## Lipids of cultured mouse hepatocytes treated with a control knockdown (positive ion mode)

Cultured mouse hepatocytes were given a non-targeting control for gene knockdown, as the reference for knockdowns of liver genes in the same cells. Lipid extracts were analysed by reversed-phase LC-MS in positive ion mode. This mode detects neutral lipids such as triglycerides, diglycerides and cholesteryl esters alongside choline-containing phospholipids.

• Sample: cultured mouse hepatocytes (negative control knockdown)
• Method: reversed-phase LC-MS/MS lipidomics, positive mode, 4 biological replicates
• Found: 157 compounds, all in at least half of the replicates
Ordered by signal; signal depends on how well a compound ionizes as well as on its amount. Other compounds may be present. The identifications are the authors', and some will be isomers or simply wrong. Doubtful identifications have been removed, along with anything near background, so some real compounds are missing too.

rank,metabolite
1,PC 34:1
2,PC 18:0_18:1
3,PC 18:1_18:1
4,TG 18:0_18:1_18:2
5,TG 16:0_18:1_18:1
6,TG 16:0_18:1_20:1
7,PC 34:2
8,PC 16:0_20:4
9,PC 18:0_20:4
10,TG 16:0_18:1_18:2
11,PE 18:0_20:4
12,TG 16:0_18:0_18:1
13,PC 18:0_20:3
14,PC 16:0_20:3
15,TG 16:0_16:0_18:1
16,TG 16:0_16:1_18:1
17,PC 32:1
18,PC 18:1_20:4
19,PI 38:4
20,TG 18:0_18:0_18:1
21,TG 18:0_18:1_20:1
22,PC 18:0_22:6
23,SM 18:1;O2/16:0
24,SM 18:1;O2/24:1
25,PC 16:0_22:6
26,TG 18:1_18:1_18:2
27,DG 18:1_18:1
28,PE 18:1_20:4
29,TG 14:0_16:0_18:1
30,PE 18:1_18:1
31,PC 18:1_22:6
32,PE 16:0_20:4
33,PI 38:3
34,TG 16:0_18:1_22:6
35,DG 16:0_18:1
36,PS 38:4
37,TG 18:0_18:1_20:4
38,SM 18:1;O2/22:0
39,PE 40:6
40,PE 38:6
41,TG 18:1_18:1_22:6
42,PC 16:0_16:0
43,PE 18:0_20:3
44,TG 16:1_16:1_18:1
45,DG 18:0_18:1
46,Cer 18:1;O2/24:1
47,LPC 18:0
48,PS 40:6
49,PE 40:7
50,SM 18:1;O2/24:0
51,TG 16:1_18:1_18:2
52,TG 18:0_18:1_22:6
53,TG 16:0_16:0_18:0
54,PC 34:3
55,PC 35:1
56,PI 36:2
57,PE 18:0_18:1
58,TG 14:0_16:1_18:1
59,DG 18:0_20:4
60,PS 36:1
61,HexCer 18:1;O2/24:1
62,TG 16:0_18:0_18:0
63,PE P-16:0_22:6
64,SM 18:1;O2/18:0
65,CE 18:1
66,PE P-16:0_20:4
67,SM 34:0;O2
68,PC 33:1
69,PE 16:0_18:1
70,Cer 18:1;O2/24:0
71,PC 16:0_18:0
72,PC 30:0
73,HexCer 18:1;O2/22:0
74,PC 40:4
75,PS 38:3
76,PC 35:2
77,HexCer 18:1;O2/16:0
78,DG 16:1_18:1
79,PC 16:0_20:5
80,Cer 18:1;O2/22:0
81,HexCer 18:1;O2/24:0
82,TG 16:1_18:1_22:6
83,BMP 18:1_22:6
84,DG 16:0_22:6
85,PI 36:1
86,LPC 16:0
87,PC O-16:0_20:4
88,Cer 18:1;O2/16:0
89,PS 36:2
90,SM 18:1;O2/20:0
91,PE P-18:0_22:6
92,LPC 18:1
93,DG 18:0_20:3
94,PE 18:1_18:2
95,PG 16:0_18:1
96,PI 40:6
97,PE P-18:0_20:4
98,TG 14:0_16:0_16:0
99,PC O-16:0_18:1
100,TG 14:0_16:0_16:1
101,DG 18:1_22:6
102,PS 34:1
103,PC 16:1_16:1
104,SM 18:1;O2/23:0
105,BMP 18:1_18:1
106,PC O-16:0_22:6
107,BMP 22:6_22:6
108,PI 38:5
109,TG 16:0_16:1_22:6
110,PI 36:4
111,DG 18:1_18:2
112,PE 16:1_18:1
113,PI 36:3
114,PS 36:4
115,PC 38:7
116,PE P-18:1_20:4
117,DG 18:0_22:6
118,DG 18:1_20:4
119,DG 16:0_20:4
120,DG 14:0_18:1
121,PI 38:2
122,PS 38:6
123,PC O-18:0_18:1
124,TG 18:1_18:2_22:6
125,Cer 18:1;O2/18:0
126,PC O-38:5
127,PE 40:5
128,PE 36:5
129,Cer 18:1;O2/20:0
130,PC 30:1
131,HexCer 18:1;O2/18:0
132,PC O-32:0
133,SM 32:1;O2
134,PI 40:5
135,PS 38:5
136,Cer 18:1;O2/23:0
137,PC O-32:1
138,PC 33:2
139,DG 16:0_16:0
140,PE 32:1
141,PI 40:4
142,PC 36:6
143,DG 16:0_18:0
144,PI 38:6
145,PE 40:4
146,BMP 18:1_18:2
147,CE 22:6
148,PI 34:2
149,Cer 18:0;O2/24:0
150,LPC 20:4
151,Cer 18:0;O2/22:0
152,PS 34:2
153,CE 16:1
154,LPC 18:2
155,DG 18:0_18:0
156,LPC 20:3
157,BMP 16:0_22:6

Phosphatidylcholines dominate the list. Triglycerides built mainly from palmitate, stearate and oleate follow closely, consistent with the lipid-storing capacity of hepatocytes. Several bis(monoacylglycero)phosphate species are detected, including one with two docosahexaenoate chains; this lipid is characteristic of late endosomes and lysosomes.